# Ile-Ser

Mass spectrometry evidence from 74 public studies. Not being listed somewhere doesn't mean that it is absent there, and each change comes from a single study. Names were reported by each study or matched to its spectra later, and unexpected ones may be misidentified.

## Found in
feces (Mus musculus); 8 studies
feces (Homo sapiens); 4 studies
liver (Mus musculus); 4 studies
colon contents (Mus musculus); 3 studies
blood serum (Mus musculus); 2 studies
salivary gland (Aedes aegypti); 1 study
cultured cells (Alexandrium pacificum); 1 study
feces (Andrias davidianus); 1 study
whole body (Anopheles coluzzii with Plasmodium falciparum); 1 study
root (Arabidopsis thaliana); 1 study
fruiting body (Auricularia heimuer); 1 study
rumen fluid (Bos taurus); 1 study
tea infusion (Camellia sinensis); 1 study
seed (Chenopodium album); 1 study
seed (Chenopodium formosanum); 1 study
seed (Chenopodium quinoa); 1 study
leaf (Chimonobambusa quadrangularis); 1 study
pistil (Clematis); 1 study
intestine (Ctenopharyngodon idella); 1 study
hindgut (Cyprinus carpio); 1 study
hindgut (Cyprinus carpio with Aeromonas hydrophila); 1 study
bulbil (Dioscorea polystachya); 1 study
cecal contents (Gallus gallus); 1 study
jejunal contents (Gallus gallus); 1 study
tuber (Gastrodia elata with Heyndrickxia coagulans); 1 study
cultured cells (Hannaella zeae); 1 study
cultured cells (Helicobacter pylori); 1 study
HCT116 cells (Homo sapiens); 1 study
diabetic foot ulcer (Homo sapiens with Staphylococcus aureus); 1 study
saliva (Homo sapiens); 1 study
blood serum (Homo sapiens); 1 study
heart (Mus musculus); 1 study
tumor-associated macrophages (Mus musculus); 1 study
heart left ventricle (Mus musculus); 1 study
cecal contents (Mus musculus); 1 study
hepatocellular carcinoma (Mus musculus); 1 study
intestine (Mus musculus); 1 study
NIH-3T3 cells (Mus musculus); 1 study
longissimus dorsi muscle (Oryctolagus cuniculus); 1 study
seedling shoot (Oryza sativa); 1 study
mycelium (Penicillium italicum); 1 study
esophagus (Rattus norvegicus); 1 study
blood serum (Rattus norvegicus); 1 study
feces (Rhinolophus ferrumequinum); 1 study
cultured cells (Salmonella enterica); 1 study
shoot (Secale cereale); 1 study
liver (Silurus meridionalis); 1 study
intestinal contents (Siniperca chuatsi); 1 study
cultured cells (Staphylococcus aureus); 1 study
biceps femoris muscle (Sus scrofa); 1 study
longissimus dorsi muscle (Sus scrofa); 1 study
cane (Vitis vinifera); 1 study

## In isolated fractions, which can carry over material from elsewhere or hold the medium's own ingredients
cultured cells, culture medium (Saccharomyces cerevisiae); 2 studies
cultured cells, culture medium (Akkermansia muciniphila); 1 study
cell suspension culture, soluble fraction (Arabidopsis thaliana); 1 study
cultured cells, culture medium (Enterococcus faecium); 1 study
Caco-2 cells, culture medium (Homo sapiens); 1 study
cultured cells, culture medium (Lacticaseibacillus rhamnosus); 1 study
cultured cells, culture medium (Pseudarthrobacter oxydans); 1 study
cultured cells, culture medium (Saccharomyces cerevisiae with Weissella confusa); 1 study
cultured cells, culture medium (Weissella confusa); 1 study
cultured cells, culture medium (microbial community); 1 study

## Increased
uric acid (6400 µmol/L, 48 h) vs MRS medium alone — conditioned MRS medium of Lacticaseibacillus rhamnosus M2b cultures — 2.6-fold (n=6)
high-fat diet vs control diet — feces of mice — 3.5-fold (n=3)

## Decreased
expansion stage (115 days) vs initiation stage (70 days) — bulbils of field-grown Tiegun yam (Dioscorea polystachya) — 7.7-fold (n=6)
maturation stage (about 175-180 days) vs expansion stage (115 days) — bulbils of field-grown Tiegun yam (Dioscorea polystachya) — 1.8-fold (n=6)
intestinal Muc2 knockout vs wild type, both with cerulein-induced acute pancreatitis — cecal contents of mice — 1.5-fold (n=5)
myocardial ischemia-reperfusion (infarct border zone) vs sham — left ventricular myocardium of male C57BL/6J mice — 3.3-fold (n=8)